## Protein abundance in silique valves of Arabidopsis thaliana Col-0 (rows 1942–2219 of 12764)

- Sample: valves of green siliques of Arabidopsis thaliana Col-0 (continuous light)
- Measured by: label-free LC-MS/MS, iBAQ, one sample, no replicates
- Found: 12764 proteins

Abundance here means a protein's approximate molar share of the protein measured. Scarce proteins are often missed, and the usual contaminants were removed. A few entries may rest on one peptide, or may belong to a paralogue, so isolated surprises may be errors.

IDH2 (Isocitrate dehydrogenase [NAD] regulatory subunit 2, mitochondrial): 78 ppm; SGT1B (Protein SGT1 homolog B): 78 ppm; At4g13780 (Methionine--tRNA ligase, cytoplasmic): 78 ppm; At1g50380 (Prolyl endopeptidase): 78 ppm; THA2 (Probable low-specificity L-threonine aldolase 2): 78 ppm; AT4G39960: 78 ppm; DRT102 (DNA damage-repair/toleration protein DRT102): 78 ppm; At2g21390 (Coatomer subunit alpha-2): 77 ppm; PK (Pyridoxal kinase): 77 ppm; UBP14 (Ubiquitin carboxyl-terminal hydrolase 14): 77 ppm; OHP2 (Light-harvesting complex-like protein OHP2, chloroplastic): 77 ppm; SBT1.3 (Subtilisin-like protease SBT1.3): 77 ppm.
FYPP3 (Phytochrome-associated serine/threonine-protein phosphatase 3): 77 ppm; At1g04350 (1-aminocyclopropane-1-carboxylate oxidase homolog 6): 77 ppm; At1g02335 (Germin-like protein subfamily 2 member 2): 77 ppm; At5g61510 (Probable quinone oxidoreductase): 77 ppm; MS3 (5-methyltetrahydropteroyltriglutamate--homocysteine methyltransferase 3, chloroplastic): 77 ppm; PP2A8 (Protein PHLOEM PROTEIN 2-LIKE A8): 77 ppm; SECA1 (Protein translocase subunit SECA1, chloroplastic): 77 ppm; At1g80030 (AT1G80030 protein): 77 ppm; MTX1 (Mitochondrial outer membrane import complex protein METAXIN): 77 ppm; UGT74E2 (UDP-glycosyltransferase 74E2): 77 ppm; TGD5 (Protein TRIGALACTOSYLDIACYLGLYCEROL 5, chloroplastic): 77 ppm; At2g40660 (Nucleic acid-binding, OB-fold-like protein): 77 ppm.
HISN8 (Histidinol dehydrogenase, chloroplastic): 76 ppm; RPL27AC (Large ribosomal subunit protein uL15x): 76 ppm; KO (Ent-kaurene oxidase, chloroplastic): 76 ppm; PH1 (Pleckstrin homology domain-containing protein 1): 76 ppm; RALFL34 (Protein RALF-like 34): 76 ppm; PPA5 (Soluble inorganic pyrophosphatase 5): 76 ppm; LKHA4 (Leucine aminopeptidase): 76 ppm; SR34 (Serine/arginine-rich-splicing factor SR34): 76 ppm; At3g60450 (Phosphoglycerate mutase family protein): 76 ppm; At2g35040 (MGS-like domain-containing protein): 76 ppm; RPS31 (Small ribosomal subunit protein bTHXc): 76 ppm; NLP2 (Deaminated glutathione amidase, chloroplastic/cytosolic): 76 ppm.
EXPA4 (Expansin-A4): 76 ppm; At1g23130 (At1g23130/T26J12_10): 76 ppm; At4g21105 (Cytochrome-c oxidase/ electron carrier): 76 ppm; ACBP4 (Acyl-CoA-binding domain-containing protein 4): 75 ppm; GRXS15 (Monothiol glutaredoxin-S15, mitochondrial): 75 ppm; CYP71B6 (Cytochrome P450 71B6): 75 ppm; GSTZ1 (Glutathione S-transferase Z1): 75 ppm; CYP21-4 (Peptidyl-prolyl cis-trans isomerase CYP21-4): 75 ppm; At1g54500 (At1g54500/F20D21_31): 75 ppm; At5g59250 (D-xylose-proton symporter-like 3, chloroplastic): 75 ppm; At5g39130 (Germin-like protein subfamily 1 member 16): 75 ppm; CER2 (Protein ECERIFERUM 2): 75 ppm.
ACLA-1 (ATP-citrate synthase alpha chain protein 1): 75 ppm; PMD2 (Peroxisomal and mitochondrial division factor 2): 75 ppm; AT1G51805: 75 ppm; RHD3 (Protein ROOT HAIR DEFECTIVE 3): 75 ppm; BPA1 (Binding partner of ACD11 1): 75 ppm; At5g54750 (Trafficking protein particle complex subunit): 75 ppm; RPN7 (26S proteasome non-ATPase regulatory subunit 6 homolog): 75 ppm; HIR1 (Hypersensitive-induced response protein 1): 75 ppm; At2g35810 (Ureidoglycolate hydrolase): 74 ppm; PDH-E1 ALPHA (Pyruvate dehydrogenase E1 component subunit alpha-3, chloroplastic): 74 ppm; CCT1 (T-complex protein 1 subunit alpha): 74 ppm; PUR5 (Phosphoribosylformylglycinamidine cyclo-ligase, chloroplastic): 74 ppm.
PVA12 (Vesicle-associated protein 1-2): 74 ppm; At2g35450 (Uncharacterized protein At2g35450): 74 ppm; At5g57040 (VOC domain-containing protein): 74 ppm; PGM (Phosphoglycerate mutase-like protein): 74 ppm; SCPL46 (Serine carboxypeptidase-like 46): 74 ppm; TAT (Tyrosine aminotransferase): 74 ppm; At5g51830 (Probable fructokinase-7): 74 ppm; At1g71480 (Nuclear transport factor 2 (NTF2) family protein): 74 ppm; At5g50100 (Uncharacterized protein At5g50100, chloroplastic): 74 ppm; FTSZ2-2 (Cell division protein FtsZ homolog 2-2, chloroplastic): 74 ppm; AVT6A (Amino acid transporter AVT6A): 74 ppm; At2g47380 (Probable cytochrome c oxidase subunit 5C-1): 73 ppm.
At2g33210 (Chaperonin CPN60-like 1, mitochondrial): 73 ppm; At3g57050 (Cystathionine beta-lyase, chloroplastic): 73 ppm; DHS1 (Phospho-2-dehydro-3-deoxyheptonate aldolase 1, chloroplastic): 73 ppm; APP2 (Aminopeptidase P2): 73 ppm; At1g06690 (Uncharacterized oxidoreductase At1g06690, chloroplastic): 73 ppm; GPX5 (Probable glutathione peroxidase 5): 73 ppm; At2g34040 (Apoptosis inhibitory protein 5 (API5)): 73 ppm; AAPT2 (Choline/ethanolaminephosphotransferase 2): 73 ppm; PGL3 (6-phosphogluconolactonase 3, chloroplastic): 73 ppm; At5g13030 (Selenoprotein O): 73 ppm; PIFI (Protein POST-ILLUMINATION CHLOROPHYLL FLUORESCENCE INCREASE, chloroplastic): 73 ppm; At2g43180 (Phosphoenolpyruvate carboxylase family protein): 73 ppm.
At4g10320 (Isoleucine--tRNA ligase, cytoplasmic): 73 ppm; LACS9 (Long chain acyl-CoA synthetase 9, chloroplastic): 73 ppm; DHQS (3-dehydroquinate synthase, chloroplastic): 73 ppm; D2HGDH (D-2-hydroxyglutarate dehydrogenase, mitochondrial): 73 ppm; CAR7 (Protein C2-DOMAIN ABA-RELATED 7): 73 ppm; CHLI2 (Magnesium-chelatase subunit ChlI-2, chloroplastic): 73 ppm; At2g41040 (Uncharacterized methyltransferase At2g41040, chloroplastic): 73 ppm; RBG5 (Glycine-rich RNA-binding protein 5, mitochondrial): 73 ppm; TIF3E1 (Eukaryotic translation initiation factor 3 subunit E): 73 ppm; PRA1B2 (PRA1 family protein B2): 73 ppm; At5g39090 (Uncharacterized protein): 72 ppm; YKT61 (VAMP-like protein YKT61): 72 ppm.
PAB8 (Polyadenylate-binding protein 8): 72 ppm; At1g55160 (WAS/WASL-interacting family protein): 72 ppm; SSL3 (Protein STRICTOSIDINE SYNTHASE-LIKE 3): 72 ppm; P4H9 (Probable prolyl 4-hydroxylase 9): 72 ppm; At2g34160 (Uncharacterized protein At2g34160): 72 ppm; IMPL1 (Phosphatase IMPL1, chloroplastic): 72 ppm; ARP4 (Actin-related protein 4): 72 ppm; At1g68590 (Small ribosomal subunit protein cS23z): 72 ppm; At5g08160 (non-specific serine/threonine protein kinase): 72 ppm; CXXS1 (Thioredoxin-like protein CXXS1): 72 ppm; ERD7 (Protein EARLY-RESPONSIVE TO DEHYDRATION 7, chloroplastic): 72 ppm; SRC2 (Protein SRC2 homolog): 72 ppm.
RGP5 (Probable UDP-arabinopyranose mutase 5): 72 ppm; AAE1 (Butanoate--CoA ligase AAE1): 72 ppm; DAPB1 (4-hydroxy-tetrahydrodipicolinate reductase 1, chloroplastic): 72 ppm; XTH23 (Probable xyloglucan endotransglucosylase/hydrolase protein 23): 71 ppm; ABCC10 (ABC transporter C family member 10): 71 ppm; ndhK (NAD(P)H-quinone oxidoreductase subunit K, chloroplastic): 71 ppm; At2g18110 (Elongation factor 1-delta 2): 71 ppm; PIP (Proline iminopeptidase): 71 ppm; At1g72550 (Phenylalanine--tRNA ligase beta subunit, cytoplasmic): 71 ppm; At1g11360 (UspA domain-containing protein): 71 ppm; ABA2 (Xanthoxin dehydrogenase): 71 ppm; At4g29590 (S-adenosyl-L-methionine-dependent methyltransferases superfamily protein): 71 ppm.
PCS1 (Glutathione gamma-glutamylcysteinyltransferase 1): 71 ppm; ALPHAC-AD (AP-2 complex subunit alpha-2): 71 ppm; At1g75220 (Sugar transporter ERD6-like 6): 71 ppm; CTPA2 (Carboxyl-terminal-processing peptidase 2, chloroplastic): 71 ppm; PPD5 (PsbP domain-containing protein 5, chloroplastic): 71 ppm; CYP84A1 (Cytochrome P450 84A1): 71 ppm; PAO2 (Polyamine oxidase 2): 71 ppm; SUC2 (Sucrose transport protein SUC2): 71 ppm; At3g05900 (Uncharacterized protein): 71 ppm; YSL6 (Probable metal-nicotianamine transporter YSL6): 70 ppm; PGD1 (6-phosphogluconate dehydrogenase, decarboxylating 1, chloroplastic): 70 ppm; SCPL8 (Serine carboxypeptidase-like 8): 70 ppm.
At2g26730 (Probable inactive receptor kinase At2g26730): 70 ppm; At4g28025 (Uncharacterized protein At4g28025): 70 ppm; SCPL27 (Serine carboxypeptidase-like 27): 70 ppm; At1g67750 (Probable pectate lyase 5): 70 ppm; RABA1E (Ras-related protein RABA1e): 70 ppm; XTH18 (Probable xyloglucan endotransglucosylase/hydrolase protein 18): 70 ppm; LUP1 (Lupeol synthase 1): 70 ppm; At4g34150 (At4g34150): 70 ppm; ANN1 (Annexin D1): 70 ppm; ERDJ3B (DnaJ protein ERDJ3B): 70 ppm; UGT76E11 (UDP-glycosyltransferase 76E11): 70 ppm; SDH2-2 (Succinate dehydrogenase [ubiquinone] iron-sulfur subunit 2, mitochondrial): 70 ppm.
CXE5 (Probable carboxylesterase 5): 69 ppm; EXPA3 (Expansin-A3): 69 ppm; WPP2 (WPP domain-containing protein 2): 69 ppm; MSSP2 (Monosaccharide-sensing protein 2): 69 ppm; At4g29670 (Thioredoxin-like 2-2, chloroplastic): 69 ppm; At4g35360 (Pantothenate kinase): 69 ppm; CAD7 (Cinnamyl alcohol dehydrogenase 7): 69 ppm; HSP70-9 (Heat shock 70 kDa protein 9, mitochondrial): 69 ppm; At1g26550 (Peptidyl-prolyl cis-trans isomerase): 69 ppm; ENO1 (Enolase 1, chloroplastic): 69 ppm; CARA (Carbamoyl phosphate synthase small chain, chloroplastic): 69 ppm; PGDH3 (D-3-phosphoglycerate dehydrogenase 3, chloroplastic): 69 ppm.
SMT2 (24-methylenesterol C-methyltransferase 2): 69 ppm; ndhH (NAD(P)H-quinone oxidoreductase subunit H, chloroplastic): 69 ppm; At5g18800 (NADH dehydrogenase [ubiquinone] 1 alpha subcomplex subunit 8-B): 69 ppm; RPL13D (Large ribosomal subunit protein eL13x): 69 ppm; At3g26380 (Alpha-galactosidase): 69 ppm; PER21 (Peroxidase 21): 68 ppm; At3g13860 (Chaperonin CPN60-like 2, mitochondrial): 68 ppm; RPS6 (Small ribosomal subunit protein bS6c): 68 ppm; VSR7 (Vacuolar-sorting receptor 7): 68 ppm; JAL23 (Jacalin-related lectin 23): 68 ppm; TIC40 (Protein TIC 40, chloroplastic): 68 ppm; PME16 (Probable pectinesterase/pectinesterase inhibitor 16): 68 ppm.
VTE7 (Alpha/beta hydrolase domain-containing protein VTE7): 68 ppm; OPR2 (12-oxophytodienoate reductase 2): 68 ppm; rps8 (Small ribosomal subunit protein uS8c): 68 ppm; At1g01080 (RNA-binding (RRM/RBD/RNP motifs) family protein): 68 ppm; At2g17340 (Damage-control phosphatase At2g17340): 68 ppm; BIP1 (Heat shock 70 kDa protein BIP1): 68 ppm; CSN5A (COP9 signalosome complex subunit 5a): 68 ppm; At1g78140 (Uncharacterized methyltransferase At1g78140, chloroplastic): 68 ppm; RBSK (Ribokinase): 67 ppm; HDT3 (Histone deacetylase HDT3): 67 ppm; At5g01750 (Protein LURP-one-related 15): 67 ppm; TPC1 (Two pore calcium channel protein 1): 67 ppm.
At4g34920 (Phosphatidylinositol-specific phospholipase C X domain-containing protein): 67 ppm; FLA18 (Fasciclin-like arabinogalactan protein 18): 67 ppm; AT4G17100: 67 ppm; RANBP1C (Ran-binding protein 1 homolog c): 67 ppm; At2g45640 (Histone deacetylase complex subunit SAP18): 67 ppm; ZFN1 (Zinc finger CCCH domain-containing protein 33): 67 ppm; GNAT8 (GCN5-related N-acetyltransferase 8): 67 ppm; ChlADR2 (NADPH-dependent aldehyde reductase 2, chloroplastic): 67 ppm; PTC52 (Protochlorophyllide-dependent translocon component 52, chloroplastic): 67 ppm; MPC3 (Mitochondrial pyruvate carrier 3): 67 ppm; At5g18970 ((thale cress) hypothetical protein): 67 ppm; HP30-1 (Chloroplastic import inner membrane translocase subunit HP30-1): 67 ppm.
At4g20840 (Berberine bridge enzyme-like 21): 67 ppm; HOZ (Non-canonical heme oxygenase HOZ, chloroplastic): 67 ppm; TAR4 (Tryptophan aminotransferase-related protein 4): 67 ppm; FMOGS-OX5 (Flavin-containing monooxygenase FMO GS-OX5): 66 ppm; At4g27585 (Band 7 domain-containing protein): 66 ppm; CPFTSY (Cell division protein FtsY homolog, chloroplastic): 66 ppm; REM1.4 (Remorin 1.4): 66 ppm; MRS2-11 (Magnesium transporter MRS2-11, chloroplastic): 66 ppm; AT3G23700: 66 ppm; PRA1B1 (PRA1 family protein B1): 66 ppm; At4g02360 (T14P8.17): 66 ppm; AT4G10750: 66 ppm.
WHY3 (Single-stranded DNA-binding protein WHY3, chloroplastic): 66 ppm; SHM3 (Serine hydroxymethyltransferase 3, chloroplastic): 66 ppm; NUDT14 (Nudix hydrolase 14, chloroplastic): 66 ppm; U2AF35A (Splicing factor U2af small subunit A): 66 ppm; ATS3B (Embryo-specific protein ATS3B): 66 ppm; TPL (Protein TOPLESS): 66 ppm; GLTP1 (Glycolipid transfer protein 1): 66 ppm; AT5G54760: 66 ppm; ND1 (NADH-ubiquinone oxidoreductase chain 1): 65 ppm; OEP37 (Outer envelope pore protein 37, chloroplastic): 65 ppm; FFC (Signal recognition particle subunit SRP54, chloroplastic): 65 ppm; At1g75040 (Pathogenesis-related protein 5): 65 ppm.
ETFB (Electron transfer flavoprotein subunit beta, mitochondrial): 65 ppm; At1g80480 (CobW C-terminal domain-containing protein): 65 ppm; FKBP20-2 (Peptidyl-prolyl cis-trans isomerase FKBP20-2, chloroplastic): 65 ppm; At3g20670 (Probable histone H2A.2): 65 ppm; UGT80A2 (Sterol 3-beta-glucosyltransferase UGT80A2): 65 ppm; AT5G46020: 65 ppm; RH11 (DEAD-box ATP-dependent RNA helicase 11): 65 ppm; At1g79010 (NADH dehydrogenase [ubiquinone] iron-sulfur protein 8-A, mitochondrial): 65 ppm; At5g18420 (CCR4-NOT transcription complex subunit 11): 65 ppm; At1g29470 (Probable methyltransferase PMT24): 65 ppm; AT4G17720: 65 ppm; APL3 (Glucose-1-phosphate adenylyltransferase large subunit 3, chloroplastic): 65 ppm.
NOL (Chlorophyll(ide) b reductase NOL, chloroplastic): 65 ppm; NTR1 (Thioredoxin reductase 1, mitochondrial): 65 ppm; SOQ1 (Protein SUPPRESSOR OF QUENCHING 1, chloroplastic): 65 ppm; MDH2 (Malate dehydrogenase 2, cytoplasmic): 65 ppm; ARF3 (ADP-ribosylation factor 3): 64 ppm; IF3-4 (Translation initiation factor IF3-4, chloroplastic): 64 ppm; NIFU1 (NifU-like protein 1, chloroplastic): 64 ppm; CLPP2 (ATP-dependent Clp protease proteolytic subunit 2, mitochondrial): 64 ppm; MBP1 (Myrosinase-binding protein 1): 64 ppm; At2g16710 (Iron-sulfur assembly protein IscA-like 1, mitochondrial): 64 ppm; TSB2 (Tryptophan synthase beta chain 2, chloroplastic): 64 ppm; RAD52-1 (DNA repair RAD52-like protein 1, mitochondrial): 64 ppm.
At1g12010 (1-aminocyclopropane-1-carboxylate oxidase 3): 64 ppm; At2g03420 (Uncharacterized protein At2g03420): 64 ppm; At1g06650 (1-aminocyclopropane-1-carboxylate oxidase homolog 3): 64 ppm; At1g64680 (At1g64680): 64 ppm; At1g77060 (Carboxyvinyl-carboxyphosphonate phosphorylmutase, chloroplastic): 64 ppm; ZDS1 (Zeta-carotene desaturase, chloroplastic/chromoplastic): 64 ppm; AT3G61820: 64 ppm; RABA1A (Ras-related protein RABA1a): 64 ppm; GSTU1 (Glutathione S-transferase U1): 63 ppm; At1g25420 (Uncharacterized protein At1g25420): 63 ppm; PP2A1 (Serine/threonine-protein phosphatase PP2A-1 catalytic subunit): 63 ppm; At5g38830 (Cysteine--tRNA ligase 2, cytoplasmic): 63 ppm.
PROC1 (Pyrroline-5-carboxylate reductase): 63 ppm; ALDH2C4 (Aldehyde dehydrogenase family 2 member C4): 63 ppm; At2g44790 (Uclacyanin-2): 63 ppm; IDH6 (Isocitrate dehydrogenase [NAD] catalytic subunit 6, mitochondrial): 63 ppm; PAT1 (Anthranilate phosphoribosyltransferase, chloroplastic): 63 ppm; PYL1 (Abscisic acid receptor PYL1): 63 ppm; ENODL13 (Early nodulin-like protein 13): 63 ppm; RPN5A (26S proteasome non-ATPase regulatory subunit 12 homolog A): 63 ppm; At5g51010 (Rubredoxin-like superfamily protein): 63 ppm; At4g13550 (Uncharacterized protein At4g13550): 63 ppm; At5g64380 (fructose-bisphosphatase): 63 ppm; LTO1 (Thiol-disulfide oxidoreductase LTO1): 63 ppm.
PER31 (Peroxidase 31): 63 ppm; At2g25280 (Protein MEMO1): 63 ppm; SBT1.2 (Subtilisin-like protease SBT1.2): 62 ppm; MUB3 (Membrane-anchored ubiquitin-fold protein 3): 62 ppm; At4g33500 (Probable protein phosphatase 2C 62): 62 ppm; ACCT1 (Acetyl-CoA acetyltransferase 1): 62 ppm; HIT4 (Protein HEAT INTOLERANT 4): 62 ppm; GGT3 (Glutathione hydrolase 3): 62 ppm; ENDO1 (Endonuclease 1): 62 ppm; KTI5 (Kunitz trypsin inhibitor 5): 62 ppm; VSR1 (Vacuolar-sorting receptor 1): 62 ppm; AAE17 (Probable acyl-activating enzyme 17, peroxisomal): 62 ppm.
EXPA11 (Expansin-A11): 62 ppm; GSTL2 (Glutathione S-transferase L2, chloroplastic): 62 ppm.